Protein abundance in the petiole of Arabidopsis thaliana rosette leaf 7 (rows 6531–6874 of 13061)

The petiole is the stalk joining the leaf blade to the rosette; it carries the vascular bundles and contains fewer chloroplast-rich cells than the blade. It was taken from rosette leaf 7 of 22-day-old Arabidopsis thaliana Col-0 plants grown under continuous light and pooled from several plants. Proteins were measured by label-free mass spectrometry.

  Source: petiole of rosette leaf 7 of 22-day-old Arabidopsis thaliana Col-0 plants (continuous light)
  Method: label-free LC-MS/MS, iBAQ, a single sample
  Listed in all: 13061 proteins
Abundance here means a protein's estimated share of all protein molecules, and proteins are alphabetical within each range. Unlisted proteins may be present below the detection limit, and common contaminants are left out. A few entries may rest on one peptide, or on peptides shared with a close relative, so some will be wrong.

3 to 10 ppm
Gene	Protein
4CLL8	4-coumarate--CoA ligase-like 8
AAO3	Abscisic-aldehyde oxidase
AAP19-2	AP-1 complex subunit sigma-2
ABCB21	ABC transporter B family member 21
ADK	Adenylate kinase 1, chloroplastic
AFB2	Protein AUXIN SIGNALING F-BOX 2
AFB3	Protein AUXIN SIGNALING F-BOX 3
AGD4	ADP-ribosylation factor GTPase-activating protein AGD4
AGM2	Arabinogalactan O-methyltransferase 2
ALA2	Phospholipid-transporting ATPase 2
ALA3	Phospholipid-transporting ATPase 3
AMSH3	AMSH-like ubiquitin thioesterase 3
APF1	Aspartyl protease family protein 1
ARAC3	Rac-like GTP-binding protein ARAC3
ARC5	Dynamin-like protein ARC5
ARID3	AT-rich interactive domain-containing protein 3
ARPC1A	Actin-related protein 2/3 complex subunit 1A
ARR4	Two-component response regulator ARR4
ASHR2	Histone-lysine N-methyltransferase ASHR2
At1g02270	Uncharacterized calcium-binding protein At1g02270
At1g03370	C2 and GRAM domain-containing protein At1g03370
At1g03760	Prefoldin chaperone subunit family protein
At1g09500	AT1G09500 protein
AT1G10300	
At1g11905	Endoplasmic reticulum transmembrane protein
At1g12160	Flavin-containing monooxygenase FMO GS-OX-like 1
AT1G14130	
At1g14170	F7A19.25 protein
At1g14340	(thale cress) hypothetical protein
At1g15540	2-oxoglutarate-dependent dioxygenase-like protein
At1g16520	(thale cress) hypothetical protein
At1g20410	tRNA pseudouridine(55) synthase
At1g23170	Uncharacterized protein
At1g24160	Uncharacterized protein
AT1G24560	
At1g26170	ARM repeat superfamily protein
At1g26750	Small ribosomal subunit protein mS23
At1g27150	T7N9.21
At1g27430	GYF domain-containing protein
At1g30070	Calcyclin-binding protein
At1g30440	BTB/POZ domain-containing protein At1g30440
At1g30680	Twinkle homolog protein, chloroplastic/mitochondrial
At1g34750	Probable protein phosphatase 2C 10
At1g36980	(thale cress) hypothetical protein
AT1G42470	
At1g44770	At1g44770
At1g48570	RanBP2-type domain-containing protein
At1g51540	At1g51540
At1g51870	Protein kinase family protein
At1g54610	Probable serine/threonine-protein kinase At1g54610
At1g54790	GDSL esterase/lipase At1g54790
At1g57790	F-box/kelch-repeat protein At1g57790
At1g61690	At1g61690
At1g64850	At1g64850/F13O11_15
At1g67320	Probable DNA primase large subunit
At1g67410	Exostosin family protein
At1g71780	WD repeat protein
At1g73200	SMP-LTD domain-containing protein
At1g73920	Partial AB-hydrolase lipase domain-containing protein
At1g75130	Putative cytochrome P450
At1g78200	Probable protein phosphatase 2C 17
At2g04940	Phospholipid scramblase
At2g05260	(thale cress) hypothetical protein
At2g10950	BSD domain-containing protein
At2g11000	Uncharacterized protein At2g11000
At2g16860	Pre-mRNA-splicing factor SYF2
At2g18900	Uncharacterized protein At2g18900
At2g20020	CRS2-associated factor 1, chloroplastic
At2g20960	PEARLI 4 protein
At2g21640	Marker for oxidative stress response protein
At2g24395	Uncharacterized protein
At2g24690	B3 domain-containing protein REM-like 1
At2g25620	Probable protein phosphatase 2C 22
At2g28310	Trimethylguanosine synthase (DUF707)
At2g32000	DNA topoisomerase 3-beta
At2g36630	Sulfite exporter TauE/SafE family protein 4
At2g40090	Putative ABC1 protein At2g40090
At2g42975	(thale cress) hypothetical protein
At2g43540	At2g43540
At2g44970	Uncharacterized protein At2g44970
At2g45260	Myosin-4 protein (DUF641)
At2g46080	(thale cress) hypothetical protein
AT3G01740	
At3g01800	Ribosome-recycling factor, chloroplastic
At3g03060	AAA+ ATPase domain-containing protein
At3g04820	Pseudouridine synthase family protein
At3g08890	DUF538 family protein
At3g10530	BING4 C-terminal domain-containing protein
At3g10970	Haloacid dehalogenase-like hydrolase (HAD) superfamily protein
At3g11620	Alpha/beta-Hydrolases superfamily protein
At3g13510	(thale cress) hypothetical protein
At3g13990	GBF-interacting protein 1 N-terminal domain-containing protein
At3g15900	(thale cress) hypothetical protein
At3g17340	ARM repeat superfamily protein
At3g17830	Uncharacterized protein
At3g19120	AT3g19120/MVI11_3
At3g23900	RNA recognition motif (RRM)-containing protein
At3g24315	Sec20 C-terminal domain-containing protein
At3g27050	AT3g27050/MOJ10_14
At3g27180	At3g27180
At3g29075	Glycine-rich protein
At3g45740	Hydrolase family protein / HAD-superfamily protein
At3g47910	USP domain-containing protein
At3g48195	Uncharacterized protein At3g48195
At3g48200	Transmembrane protein
At3g51510	(thale cress) hypothetical protein
At3g52220	(thale cress) hypothetical protein
At3g55590	Probable mannose-1-phosphate guanylyltransferase 2
AT3G58110	
At3g58640	non-specific serine/threonine protein kinase
At3g60480	StAR lipid transfer-like protein
At3g62140	FAM192A/Fyv6 N-terminal domain-containing protein
At4g00300	Malectin-like domain-containing protein
At4g01330	non-specific serine/threonine protein kinase
At4g01790	At4g01790
At4g01995	Beta-carotene isomerase D27
At4g02405	S-adenosyl-L-methionine-dependent methyltransferases superfamily protein
At4g10955	GDSL esterase/lipase At4g10955
At4g10970	Ribosome maturation factor
At4g15620	CASP-like protein 1E2
At4g15930	Dynein light chain
At4g18372	Small nuclear ribonucleoprotein family protein
At4g18460	D-aminoacyl-tRNA deacylase
At4g23760	CHCH domain-containing protein
At4g24160	1-acylglycerol-3-phosphate O-acyltransferase
At4g24270	RRM domain-containing protein
At4g25290	DNA photolyase
At4g27900	CCT motif family protein
At4g28450	DDB1- and CUL4-associated factor 13
At4g28830	Methyltransferase-like protein 5
At4g29240	Cell wall hydroxyproline-rich glycoprotein
At4g30620	Nucleoid-associated protein At4g30620, chloroplastic
At4g31115	DUF1997 family protein, putative (DUF1997)
At4g35560	Uncharacterized protein At4g35560
AT4G38500	
At5g05210	AT5g05210/K2A11_8
At5g05570	V-SNARE coiled-coil homology domain-containing protein
At5g06120	ARM repeat superfamily protein
At5g08320	At5g08320
At5g11640	Thioredoxin superfamily protein
At5g11700	Uncharacterized protein At5g11700
At5g11730	At5g11730
At5g11840	YCF36, putative (DUF1230)
At5g13260	Coiled-coil domain-containing protein SCD2
At5g16890	Exostosin family protein
AT5G17900	
At5g19540	Thermosome subunit gamma
At5g20130	(thale cress) hypothetical protein
At5g22040	At5g22040
At5g24060	Pentatricopeptide repeat (PPR) superfamily protein
At5g26330	At5g26330
At5g27330	(thale cress) hypothetical protein
At5g27490	Protein YIP
At5g43440	1-aminocyclopropane-1-carboxylate oxidase homolog 9
AT5G43460	
At5g44600	S-adenosyl-L-methionine-dependent methyltransferases superfamily protein
At5g46230	Uncharacterized protein At5g46230
At5g50040	Pectinesterase inhibitor domain-containing protein
AT5G51260	
At5g53540	AAA+ ATPase domain-containing protein
At5g56850	Uncharacterized protein
At5g58005	Cytochrome c oxidase, subunit Vib family protein
At5g58020	(thale cress) hypothetical protein
At5g59610	Uncharacterized protein At5g59610
At5g60840	Uncharacterized protein
At5g61910	DCD (Development and Cell Death) domain protein
At5g62650	Tic22-like family protein
At5g63280	(thale cress) hypothetical protein
At5g65910	BSD domain-containing protein
ATEXO70E1	
ATG4B	Cysteine protease ATG4b
ATG8F	Autophagy-related protein 8f
ATI1	ATG8-interacting protein 1
ATMAP4K	
ATP23	Mitochondrial inner membrane protease ATP23
B''ALPHA	Serine/threonine protein phosphatase 2A regulatory subunit B''alpha
B'BETA	Serine/threonine protein phosphatase 2A 57 kDa regulatory subunit B' beta isoform
B'ETA	Serine/threonine protein phosphatase 2A 59 kDa regulatory subunit B' eta isoform
BAG1	BAG family molecular chaperone regulator 8, chloroplastic
BHLH153	Transcription factor bHLH153
CAN2	Staphylococcal-like nuclease CAN2
CAT8	Cationic amino acid transporter 8, vacuolar
CBSDUF2	DUF21 domain-containing protein At4g14230
CDA6	Cytidine deaminase 6
CHI	Endochitinase CHI
ChiC	Class V chitinase
CKB3	Casein kinase II subunit beta-3
CLPX2	CLP protease regulatory subunit CLPX2, mitochondrial
CML24	Calcium-binding protein CML24
CNTE1	Acyl-CoA hydrolase 1
CNX2	GTP 3',8-cyclase, mitochondrial
COX19-2	
CPK24	Calcium-dependent protein kinase 24
CRCK2	Calmodulin-binding receptor-like cytoplasmic kinase 2
CRSP	CO(2)-response secreted protease
CSK	Chloroplast sensor kinase, chloroplastic
CSLC4	Xyloglucan glycosyltransferase 4
CSLD3	Cellulose synthase-like protein D3
CuAOalpha3	Amine oxidase [copper-containing] alpha 3, peroxisomal
CXE11	Probable carboxylesterase 11
CXIP4	CAX-interacting protein 4
CYCL1-1	Cyclin-L1-1
CYCT1-5	Cyclin-T1-5
CYP71B12	Cytochrome P450 71B12
CYP86A8	Cytochrome P450 86A8
DBR4	Double-stranded RNA-binding protein 4
DGS1	Protein DGS1, mitochondrial
DRT111	DNA-damage-repair/toleration protein 111
DTX44	Protein DETOXIFICATION 44, chloroplastic
DTX46	Protein DETOXIFICATION 46, chloroplastic
EDR2	Protein ENHANCED DISEASE RESISTANCE 2
EFR	LRR receptor-like serine/threonine-protein kinase EFR
EML3	Protein EMSY-LIKE 3
ENDO1	Endonuclease 1
ENY	Zinc finger protein ENHYDROUS
EPSIN3	Clathrin interactor EPSIN 3
ERF043	Ethylene-responsive transcription factor ERF043
EX2	Protein EXECUTER 2, chloroplastic
EXL5	Protein EXORDIUM-like 5
EXO70B1	Exocyst complex component EXO70B1
FAD-OXR	Berberine bridge enzyme-like 22
FAO3	Long-chain-alcohol oxidase FAO3
FAS2	Chromatin assembly factor 1 subunit FAS2
FIM1	Fimbrin-1
GAPCP2	Glyceraldehyde-3-phosphate dehydrogenase GAPCP2, chloroplastic
GAUT6	Probable galacturonosyltransferase 6
GHR1	LRR receptor-like serine/threonine-protein kinase GHR1
GK-2	Guanylate kinase 2
GK3	Guanylate kinase 3, chloroplastic
GLCAT14A	Beta-glucuronosyltransferase GlcAT14A
GLCAT14B	Beta-glucuronosyltransferase GlcAT14B
GNT2	Alpha-1,6-mannosyl-glycoprotein 2-beta-N-acetylglucosaminyltransferase
GONST1	GDP-mannose transporter GONST1
GONST3	GDP-mannose transporter GONST3
GRP23	Pentatricopeptide repeat-containing protein At1g10270
GSTU7	Glutathione S-transferase U7
GTE4	Transcription factor GTE4
HAB2	Protein phosphatase 2C 7
HDA2	Histone deacetylase 2
HISN5A	Imidazoleglycerol-phosphate dehydratase 1, chloroplastic
HMGB5	High mobility group B protein 5
HMT3	Homocysteine S-methyltransferase 3
HRD1B	ERAD-associated E3 ubiquitin-protein ligase HRD1B
HSFA1B	Heat stress transcription factor A-1b
ING2	PHD finger protein ING2
IPI:B2	
IPT9	tRNA dimethylallyltransferase 9
JAC1	J domain-containing protein required for chloroplast accumulation response 1
JAL9	Jacalin-related lectin 9
JMJ14	Lysine-specific demethylase JMJ14
KCS2	3-ketoacyl-CoA synthase 2
KU70	ATP-dependent DNA helicase 2 subunit KU70
LCV1	Protein LIKE COV 1
LECRK19	L-type lectin-domain containing receptor kinase I.9
LHB1B1	
LSG1-1	GTPase LSG1-1
MAP2A	Methionine aminopeptidase 2A
MAP65-2	65-kDa microtubule-associated protein 2
MAP65-6	65-kDa microtubule-associated protein 6
MBD1	Methyl-CpG-binding domain-containing protein 1
MED19A	Mediator of RNA polymerase II transcription subunit 19a
MEE14	CCG-binding protein 1
MEX1	Maltose excess protein 1, chloroplastic
MSL10	Mechanosensitive ion channel protein 10
MSRB6	Peptide methionine sulfoxide reductase B6
MTB	N6-adenosine-methyltransferase non-catalytic subunit MTB
MVD2	Diphosphomevalonate decarboxylase MVD2, peroxisomal
NDX1	Protein NEOXANTHIN-DEFICIENT 1
NEDD1	Protein NEDD1
NEK5	Serine/threonine-protein kinase Nek5
NPC6	Non-specific phospholipase C6
NPQ6	
NSRA	Nuclear speckle RNA-binding protein A
NUDT11	Nudix hydrolase 11
NUP88	Nuclear pore complex protein NUP88
OEP61	Outer envelope protein 61
OFUT27	O-fucosyltransferase 27
OFUT39	O-fucosyltransferase 39
OTU3	OVARIAN TUMOR DOMAIN-containing deubiquitinating enzyme 3
PDE318	
PGPP1	Phosphatidylglycerophosphate phosphatase 1, chloroplastic/mitochondrial
PHT4;4	Ascorbate transporter, chloroplastic
PMEI11	Pectinesterase inhibitor 11
PMP22	Peroxisomal membrane protein PMP22
POB1	BTB/POZ domain-containing protein POB1
PPRD2	Polyprenal reductase 2
PRA1A1	PRA1 family protein A1
PRDA1	Protein PEP-RELATED DEVELOPMENT ARRESTED 1, chloroplastic
PREP2	Presequence protease 2, chloroplastic/mitochondrial
PRMT12	Probable protein arginine N-methyltransferase 1.2
PRMT3	Probable protein arginine N-methyltransferase 3
PRP38	Pre-mRNA-splicing factor 38
PUB41	U-box domain-containing protein 41
PUB44	U-box domain-containing protein 44
PYL4	Abscisic acid receptor PYL4
RABA5E	Ras-related protein RABA5e
RBL15	Rhomboid-like protein 15
RBR1	Retinoblastoma-related protein 1
RDM4	RNA-directed DNA methylation 4
RER1A	Protein RER1A
RLP4	Receptor-like protein 4
RUS2	Protein root UVB sensitive 2, chloroplastic
RZ1B	Glycine-rich RNA-binding protein RZ1B
SAC1	Phosphatidylinositol-3-phosphatase SAC1
SCL33	Serine/arginine-rich SC35-like splicing factor SCL33
SD11	G-type lectin S-receptor-like serine/threonine-protein kinase SD1-1
SERGT1	Peptidyl serine alpha-galactosyltransferase
SGR1	Magnesium dechelatase SGR1, chloroplastic
SKS1	Monocopper oxidase-like protein SKS1
SNL2	Paired amphipathic helix protein Sin3-like 2
SPP3B	Probable sucrose-phosphatase 3b
SRF8	Protein STRUBBELIG-RECEPTOR FAMILY 8
SRK2C	Serine/threonine-protein kinase SRK2C
SRM1	Transcription factor SRM1
SULTR3;1	Sulfate transporter 3.1
SWI3C	SWI/SNF complex subunit SWI3C
SWI3D	SWI/SNF complex subunit SWI3D
SYP81	Syntaxin-81
TBL19	Protein trichome birefringence-like 19
TBL37	Protein trichome birefringence-like 37
TCP21	Transcription factor TCP21
THE1	Receptor-like protein kinase THESEUS 1
THO5B	THO complex subunit 5B
TOL5	TOM1-like protein 5
TON1A	Protein TONNEAU 1a
TPPI	Probable trehalose-phosphate phosphatase I
TRM10	
TRZ4	tRNAse Z TRZ4, mitochondrial
TSC10A	3-dehydrosphinganine reductase TSC10A
UBA2B	UBP1-associated protein 2B
UBP5	Ubiquitin carboxyl-terminal hydrolase 5
UGT71B5	UDP-glycosyltransferase 71B5
UGT76C2	UDP-glycosyltransferase 76C2
UGT86A1	UDP-glycosyltransferase 86A1
UGT90A1	UDP-glycosyltransferase 90A1
UNE12	Transcription factor UNE12
VIP5	Protein RTF1 homolog
WPP1	WPP domain-containing protein 1
XTH17	Probable xyloglucan endotransglucosylase/hydrolase protein 17
XTH22	Xyloglucan endotransglucosylase/hydrolase protein 22
XYN1	Endo-1,4-beta-xylanase 1
YDA	Mitogen-activated protein kinase kinase kinase YODA
YLS8	Thioredoxin-like protein YLS8
YY1	Zinc finger transcription factor YY1